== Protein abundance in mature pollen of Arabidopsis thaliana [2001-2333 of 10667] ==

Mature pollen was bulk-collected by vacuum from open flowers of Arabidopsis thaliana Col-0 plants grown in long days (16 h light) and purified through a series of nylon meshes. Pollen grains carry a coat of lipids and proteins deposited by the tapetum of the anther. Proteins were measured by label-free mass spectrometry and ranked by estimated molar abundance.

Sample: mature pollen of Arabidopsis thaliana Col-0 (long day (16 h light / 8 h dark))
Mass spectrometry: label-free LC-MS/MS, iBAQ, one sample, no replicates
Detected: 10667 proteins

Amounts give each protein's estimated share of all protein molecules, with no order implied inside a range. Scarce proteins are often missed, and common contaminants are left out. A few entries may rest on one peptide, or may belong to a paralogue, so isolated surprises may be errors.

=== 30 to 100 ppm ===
AAP5 (Amino acid permease 5)
AAPT2 (Choline/ethanolaminephosphotransferase 2)
AARE (Acylamino-acid-releasing enzyme)
AATP1 (ADP,ATP carrier protein 1, chloroplastic)
ABCB25 (ABC transporter B family member 25, mitochondrial)
ABCC1 (ABC transporter C family member 1)
ABCG28 (ABC transporter G family member 28)
ACA8 (Calcium-transporting ATPase 8, plasma membrane-type)
ACH2 (Acyl-CoA hydrolase 2)
ACLB-1 (ATP-citrate synthase beta chain protein 1)
AGC1-7 (Serine/threonine-protein kinase AGC1-7)
AGD6 (Probable ADP-ribosylation factor GTPase-activating protein AGD6)
AHA4 (ATPase 4, plasma membrane-type)
AHASS1 (Acetolactate synthase small subunit 1, chloroplastic)
AIG2LC (AIG2-like protein C)
ALDH10A8 (Aminoaldehyde dehydrogenase ALDH10A8, chloroplastic)
ALY3 (THO complex subunit 4C)
ANN5 (Annexin D5)
AOC2 (Allene oxide cyclase 2, chloroplastic)
AP2M (AP-2 complex subunit mu)
AP4M (AP-4 complex subunit mu)
ARAC10 (Rac-like GTP-binding protein ARAC10)
ARAD1 (Probable arabinosyltransferase ARAD1)
ARF31 (B3 domain-containing protein At2g36080)
ARI8 (Probable E3 ubiquitin-protein ligase ARI8)
ASB2 (Anthranilate synthase beta subunit 2, chloroplastic)
At1g06540 (F12K11.13)
At1g06900 (Nardilysin-like)
At1g07040 (2-oxoadipate dioxygenase/decarboxylase, chloroplastic)
At1g08370 (mRNA-decapping enzyme-like protein)
At1g11360 (UspA domain-containing protein)
At1g11572 (Plant thionin family protein)
At1g16350 (Inosine-5'-monophosphate dehydrogenase 2)
At1g16760 (RING-type E3 ubiquitin transferase)
AT1G17100
At1g18700 (DNAJ heat shock N-terminal domain-containing protein)
At1g19130 (RmlC-like jelly roll fold protein)
At1g20120 (GDSL esterase/lipase At1g20120)
At1g21080 (At1g21080/T22I11_9)
At1g21660 (AT1G21660 protein)
At1g23580 (DUF220 domain-containing protein)
At1g24050 (At1g24050/T23E23_11)
At1g27090 ((thale cress) hypothetical protein)
At1g30470 (SIT4 phosphatase-associated family protein)
At1g31730 (AP-4 complex subunit epsilon)
At1g35190 (Fe2OG dioxygenase domain-containing protein)
At1g47380 (Probable protein phosphatase 2C 12)
At1g48090 (Calcium-dependent lipid-binding family protein)
At1g51160 (Trafficking protein particle complex subunit)
At1g52600 (Signal peptidase complex catalytic subunit SEC11)
At1g65220 (W2 domain-containing protein)
At1g68680 (At1g68680)
At1g71840 (Transducin family protein / WD-40 repeat family protein)
At1g74260 (Probable phosphoribosylformylglycinamidine synthase, chloroplastic/mitochondrial)
At1g77840 (Probable eukaryotic translation initiation factor 5-2)
At1g80540 (Envelope glycoprotein B)
At2g03980 (GDSL esterase/lipase At2g03980)
At2g04650 (Uncharacterized protein)
At2g15910 (Diphthamide biosynthesis protein 3)
At2g21720 (ArgH (DUF639))
At2g28430 (At2g28430/T1B3.5)
At2g30620 (Histone H1.2)
At2g30630 (P-loop containing nucleoside triphosphate hydrolases superfamily protein)
At2g33255 (Haloacid dehalogenase-like hydrolase domain-containing protein At2g33255)
At2g34970 (Translation initiation factor eIF2B subunit epsilon)
At2g38580 (Mitochondrial ATP synthase D chain-related protein)
At2g44970 (Uncharacterized protein At2g44970)
At3g01590 (glucose-6-phosphate 1-epimerase)
At3g05100 (Methyltransferase type 12 domain-containing protein)
At3g06035 (Uncharacterized GPI-anchored protein At3g06035)
At3g07300 (Translation initiation factor eIF2B subunit beta)
At3g13227 (At3g13227)
At3g15710 (signal peptidase I)
At3g15980 (Coatomer subunit beta'-3)
At3g16175 (Acyl-coenzyme A thioesterase 13)
At3g16200 (DNA-directed RNA polymerase subunit beta)
At3g19950 (E3 ubiquitin-protein ligase RING1-like)
At3g22290 (Endoplasmic reticulum vesicle transporter protein)
AT3G24200
At3g25290 (Cytochrome b561 and DOMON domain-containing protein At3g25290)
At3g29070 (Transmembrane emp24 domain-containing protein p24delta11)
At3g45400 (Exostosin GT47 domain-containing protein)
At3g48980 (Uncharacterized protein At3g48980)
AT3G52230
At3g52610 (GATA zinc finger protein)
At3g54440 (beta-galactosidase)
AT3G59820
At4g10140 ((thale cress) hypothetical protein)
At4g14780 (non-specific serine/threonine protein kinase)
At4g17940 (Uncharacterized protein AT4g17940)
At4g20150 (Excitatory amino acid transporter)
At4g20830 (Berberine bridge enzyme-like 19)
At4g23420 (NAD(P)-binding Rossmann-fold superfamily protein)
At4g24330 (At4g24330)
At4g27120 (DDRGK domain-containing protein 1)
At4g29490 (Xaa-Pro dipeptidase)
At4g29870 (At4g29870)
At4g30060 ((thale cress) hypothetical protein)
At4g30220 (Probable small nuclear ribonucleoprotein F)
At4g30310 (FGGY carbohydrate kinase domain-containing protein)
At4g31350 (Core-2/I-branching beta-1,6-N-acetylglucosaminyltransferase family protein)
AT4G35700
At4g36195 (Prolyl carboxypeptidase like protein)
At4g38040 (AT4G38040 protein)
At4g39670 (ACD11 homolog protein)
At5g03250 (BTB/POZ domain-containing protein At5g03250)
At5g06830 (CDK5RAP3 protein homolog)
AT5G08580
At5g10660 (Calmodulin-binding domain-containing protein)
At5g11280 ((thale cress) hypothetical protein)
At5g13030 (Selenoprotein O)
At5g15320 (ATP synthase E chain)
AT5G16280
At5g19485 (Translation initiation factor eIF2B subunit gamma)
At5g19680 (Protein phosphatase 1 regulatory inhibitor subunit PPP1R7 homolog)
At5g19860 (Uncharacterized protein)
At5g20660 (Zn-dependent exopeptidases superfamily protein)
At5g22480 (Zinc finger ZPR1-type domain-containing protein)
At5g23390 (AT5g23390/T32G24_2)
At5g24710 (Uncharacterized protein At5g24710)
At5g25530 (J domain-containing protein)
AT5G36210
AT5G42150
At5g42220 (AT5g42220/K5J14_2)
At5g48370 (HotDog ACOT-type domain-containing protein)
At5g48380 (Probably inactive leucine-rich repeat receptor-like protein kinase At5g48380)
At5g50040 (Pectinesterase inhibitor domain-containing protein)
AT5G56020
At5g58005 (Cytochrome c oxidase, subunit Vib family protein)
At5g58030 (Trafficking protein particle complex subunit)
At5g58490 (NAD-dependent epimerase/dehydratase domain-containing protein)
AT5G59840
At5g61220 ((thale cress) hypothetical protein)
At5g61510 (Probable quinone oxidoreductase)
At5g61630 ((thale cress) hypothetical protein)
At5g66740 ((thale cress) hypothetical protein)
AtbZIP52
ATJ15 (Chaperone protein dnaJ 15)
AXY9 (Protein ALTERED XYLOGLUCAN 9)
B'EPSILON (Serine/threonine protein phosphatase 2A 57 kDa regulatory subunit B' epsilon isoform)
BAS1 (2-Cys peroxiredoxin BAS1, chloroplastic)
BCAT3 (Branched-chain-amino-acid aminotransferase 3, chloroplastic)
BETAA-AD (Beta-adaptin-like protein A)
BSL2 (Serine/threonine-protein phosphatase BSL2)
CAND1 (Cullin-associated NEDD8-dissociated protein 1)
CBC2 (Serine/threonine-protein kinase 52)
CBSCBSPB3 (CBS domain-containing protein CBSCBSPB3)
CBSDUF1 (DUF21 domain-containing protein At4g14240)
CCR4-2 (Carbon catabolite repressor protein 4 homolog 2)
CCT6A (T-complex protein 1 subunit zeta 1)
CHI1 (Chalcone--flavanone isomerase 1)
CHMP1B (ESCRT-related protein CHMP1B)
COG2 (Conserved oligomeric Golgi complex subunit 2)
COG3 (Conserved oligomeric Golgi complex subunit 3)
COG4 (Conserved oligomeric Golgi complex subunit 4)
COG7 (Conserved oligomeric Golgi complex subunit 7)
COG8 (Conserved oligomeric Golgi complex subunit 8)
COQ3 (Ubiquinone biosynthesis O-methyltransferase, mitochondrial)
CPEFG (Elongation factor G, chloroplastic)
CPK5 (Calcium-dependent protein kinase 5)
CRRSP24 (Putative cysteine-rich repeat secretory protein 24)
CRRSP40 (Putative cysteine-rich repeat secretory protein 40)
CRRSP61 (Putative cysteine-rich repeat secretory protein 61)
CRYD (Cryptochrome DASH, chloroplastic/mitochondrial)
CuAOzeta (Amine oxidase [copper-containing] zeta, peroxisomal)
CUL1 (Cullin-1)
CYP21-1 (Peptidyl-prolyl cis-trans isomerase CYP21-1)
CYP21-2 (Peptidyl-prolyl cis-trans isomerase CYP21-2)
DCD (Bifunctional D-cysteine desulfhydrase/1-aminocyclopropane-1-carboxylate deaminase, mitochondrial)
DCP5 (Protein decapping 5)
DELTA-OAT (Ornithine aminotransferase, mitochondrial)
DIT2-1 (Dicarboxylate transporter 2.1, chloroplastic)
DJ1B (Protein DJ-1 homolog B)
DRMH2 (Dormancy-associated protein homolog 2)
DRP1A (Phragmoplastin DRP1A)
DRP2A (Dynamin-2A)
DRP3A (Dynamin-related protein 3A)
DRP3B (Dynamin-related protein 3B)
ECR (Very-long-chain enoyl-CoA reductase)
EIF4B1 (Eukaryotic translation initiation factor 4B1)
EIF6-1 (Eukaryotic translation initiation factor 6-1)
EMB1027 (Arginine--tRNA ligase, chloroplastic/mitochondrial)
FAP1 (Fatty-acid-binding protein 1)
FAX1 (Protein FATTY ACID EXPORT 1, chloroplastic)
FAX2 (Protein FATTY ACID EXPORT 2, chloroplastic)
FAX3 (Protein FATTY ACID EXPORT 3, chloroplastic)
FER4 (Ferritin-4, chloroplastic)
FIS1A (Mitochondrial fission 1 protein A)
FPS1 (Farnesyl pyrophosphate synthase 1, mitochondrial)
FTSH3 (ATP-dependent zinc metalloprotease FTSH 3, mitochondrial)
GALAK (Galacturonokinase)
GAUT11 (Hexosyltransferase GAUT11)
GEP (Probable glutamyl endopeptidase, chloroplastic)
GGAT2 (Glutamate--glyoxylate aminotransferase 2)
GGCT2;3 (Gamma-glutamylcyclotransferase 2-3)
GH3.15 (Indole-3-acetic acid-amido synthetase GH3.15)
GID8 (Protein GID8 homolog)
GLN1-1 (Glutamine synthetase cytosolic isozyme 1-1)
GMII (Alpha-mannosidase 2)
GNL2 (ARF guanine-nucleotide exchange factor GNL2)
GOS12 (Golgi SNAP receptor complex member 1-2)
GPX4 (Probable glutathione peroxidase 4)
GRF5 (14-3-3-like protein GF14 upsilon)
HXK2 (Hexokinase-2)
I-2 (Protein phosphatase inhibitor 2)
ILA (Protein ILITYHIA)
IMDH1 (3-isopropylmalate dehydrogenase 1, chloroplastic)
IP5P12 (Type I inositol polyphosphate 5-phosphatase 12)
IPK2b (Inositol polyphosphate multikinase beta)
KAS2 (3-oxoacyl-[acyl-carrier-protein] synthase II, chloroplastic)
KIN14P (Kinesin-like protein KIN-14P)
KMS1 (Vacuole membrane protein KMS1)
LCMT1 (Leucine carboxyl methyltransferase 1 homolog)
LPAT5 (Probable 1-acyl-sn-glycerol-3-phosphate acyltransferase 5)
LPCAT1 (Lysophospholipid acyltransferase 1)
LTP2 (Non-specific lipid-transfer protein 2)
MAN7 (Mannan endo-1,4-beta-mannosidase 7)
MDC12.19 (Protein GET4)
MNS1 (Mannosyl-oligosaccharide 1,2-alpha-mannosidase MNS1)
MPK15 (Mitogen-activated protein kinase 15)
MVD2 (Diphosphomevalonate decarboxylase MVD2, peroxisomal)
MYOB6 (Probable myosin-binding protein 6)
NAPRT2 (Nicotinate phosphoribosyltransferase 2)
ND1 (NADH-ubiquinone oxidoreductase chain 1)
NDB3 (External alternative NAD(P)H-ubiquinone oxidoreductase B3, mitochondrial)
NFYA1 (Nuclear transcription factor Y subunit A-1)
NHD1 (Sodium/proton antiporter 1)
NIFU5 (NifU-like protein 5, mitochondrial)
NSP5 (Thiohydroximate-O-sulfate sulfur/sulfate-lyase (nitrile-forming) NSP5)
NUDT15 (Nudix hydrolase 15, mitochondrial)
OEP24A (Outer envelope pore protein 24A, chloroplastic)
OEP7 (Outer envelope membrane protein 7)
OMR1 (Threonine dehydratase biosynthetic, chloroplastic)
ORP3B (Oxysterol-binding protein-related protein 3B)
OS9 (Protein OS-9 homolog)
OTU1 (OVARIAN TUMOR DOMAIN-containing deubiquitinating enzyme 1)
OTU2 (OVARIAN TUMOR DOMAIN-containing deubiquitinating enzyme 2)
P4H5 (Prolyl 4-hydroxylase 5)
P4H6 (Probable prolyl 4-hydroxylase 6)
PAE2 (Proteasome subunit alpha type-5-B)
PAF2 (Proteasome subunit alpha type-1-B)
PCAP2 (Plasma membrane-associated cation-binding protein 2)
PDIL1-3 (Protein disulfide isomerase-like 1-3)
PDIL1-6 (Protein disulfide isomerase-like 1-6)
PDX12 (Pyridoxal 5'-phosphate synthase-like subunit PDX1.2)
PDX2 (Probable pyridoxal 5'-phosphate synthase subunit PDX2)
PEX19-2 (Peroxisome biogenesis protein 19-2)
PEX4 (Protein PEROXIN-4)
PGLP1A
PHS1 (Alpha-glucan phosphorylase 1)
PIMT1 (Protein-L-isoaspartate O-methyltransferase 1)
PIP5K5 (Phosphatidylinositol 4-phosphate 5-kinase 5)
PIRL3 (Plant intracellular Ras-group-related LRR protein 3)
PIRL6 (Plant intracellular Ras-group-related LRR protein 6)
PMD1 (Peroxisomal and mitochondrial division factor 1)
PME13 (Probable pectinesterase/pectinesterase inhibitor 13)
PME64 (Probable pectinesterase/pectinesterase inhibitor 64)
PMEI2 (Pectinesterase inhibitor 2)
PMK (Phosphomevalonate kinase, peroxisomal)
PNC2 (Peroxisomal adenine nucleotide carrier 2)
PP2A1 (Serine/threonine-protein phosphatase PP2A-1 catalytic subunit)
PP2AB2 (Serine/threonine protein phosphatase 2A 55 kDa regulatory subunit B beta isoform)
PPC6-1 (Probable protein phosphatase 2C 33)
PPT1 (Phosphoenolpyruvate/phosphate translocator 1, chloroplastic)
PRK6 (Pollen receptor-like kinase 6)
PUR5 (Phosphoribosylformylglycinamidine cyclo-ligase, chloroplastic)
PURA (Adenylosuccinate synthetase, chloroplastic)
PVA22 (Vesicle-associated protein 2-2)
PXG5 (Probable peroxygenase 5)
PXN (Peroxisomal nicotinamide adenine dinucleotide carrier)
PYR1 (Abscisic acid receptor PYR1)
RABG3D (Ras-related protein RABG3d)
RAD23A (Probable ubiquitin receptor RAD23a)
RAD23C (Ubiquitin receptor RAD23c)
RAD52-2 (DNA repair RAD52-like protein 2, chloroplastic)
RALFL13 (Protein RALF-like 13)
RBP47A (Polyadenylate-binding protein RBP47A)
RBSK (Ribokinase)
RD21C (Probable cysteine protease RD21C)
RER1B (Protein RER1B)
RH6 (DEAD-box ATP-dependent RNA helicase 6)
RLPH2 (Tyrosine-protein phosphatase RLPH2)
RNP1 (Heterogeneous nuclear ribonucleoprotein 1)
RNS3 (Ribonuclease 3)
RP2 (Pyruvate, phosphate dikinase regulatory protein 2)
RPL35AB (Large ribosomal subunit protein eL33z)
RPN13 (26S proteasome regulatory subunit RPN13)
RPS16B (Small ribosomal subunit protein uS9y)
RPS17C (Small ribosomal subunit protein eS17x)
RPS17D (Small ribosomal subunit protein eS17w)
RPS21C (Small ribosomal subunit protein eS21y)
RPS3C (Small ribosomal subunit protein uS3x)
RPS5B (Small ribosomal subunit protein uS7y)
RSZ21 (Serine/arginine-rich splicing factor RSZ21)
RZ1A (Glycine-rich RNA-binding protein RZ1A)
SAC9 (Probable phosphoinositide phosphatase SAC9)
SBE2.1 (1,4-alpha-glucan-branching enzyme 2-1, chloroplastic/amyloplastic)
SCPL12 (Serine carboxypeptidase-like 12)
SCPL21 (Serine carboxypeptidase-like 21)
SDH (Sorbitol dehydrogenase)
SEC5A (Exocyst complex component SEC5A)
SEC6 (Exocyst complex component SEC6)
SH3P2 (SH3 domain-containing protein 2)
SIP1-1 (Aquaporin SIP1-1)
sks13
SRP14 (Signal recognition particle 14 kDa protein)
SS1 (Starch synthase 1, chloroplastic/amyloplastic)
SSU3 (3-isopropylmalate dehydratase small subunit 3)
SUN1 (SUN domain-containing protein 1)
THA1 (Low-specificity L-threonine aldolase 1)
TIL (Temperature-induced lipocalin-1)
TIN1 (Protein TUNICAMYCIN INDUCED 1)
TMN10 (Transmembrane 9 superfamily member 10)
TMN2 (Transmembrane 9 superfamily member 2)
TOM40-2 (Probable mitochondrial import receptor subunit TOM40-2)
TPR3
TRN1 (Transportin-1)
TUBA3
TYRAAT2 (Arogenate dehydrogenase 2, chloroplastic)
UBC35 (Ubiquitin-conjugating enzyme E2 35)
UEV1A (Ubiquitin-conjugating enzyme E2 variant 1A)
UPF1 (Regulator of nonsense transcripts 1 homolog)
URH2 (Probable uridine nucleosidase 2)
VAMP711 (Vesicle-associated membrane protein 711)
VHA-a2 (V-type proton ATPase subunit a2)
VIP3 (WD repeat-containing protein VIP3)
VLN3 (Villin-3)
VPS53 (Vacuolar protein sorting-associated protein 53 A)
VTE1 (Tocopherol cyclase, chloroplastic)
WEL3 (Protein WEAK CHLOROPLAST MOVEMENT UNDER BLUE LIGHT-like 3)
XXT5 (Probable xyloglucan 6-xylosyltransferase 5)
YIP4B (Protein YIP4b)
ZFN1 (Zinc finger CCCH domain-containing protein 33)